# PI 18:2_18:2

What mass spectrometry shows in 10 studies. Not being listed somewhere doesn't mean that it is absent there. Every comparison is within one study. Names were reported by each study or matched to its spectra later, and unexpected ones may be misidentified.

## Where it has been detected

cultured cells (Candida albicans) — 2 studies
seed (Camellia weiningensis) — 1 study
seed (Coffea arabica) — 1 study
mycelium (Fusarium oxysporum) — 1 study
saliva (Homo sapiens) — 1 study
heart (Mus musculus) — 1 study
blood serum (Mus musculus) — 1 study
berry (Vitis vinifera) — 1 study

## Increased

early-stage lung adenocarcinoma tumour vs paired normal adjacent tissue [resected lung tissue from patients with early-stage lung adenocarcinoma]: 2.9× (n=65)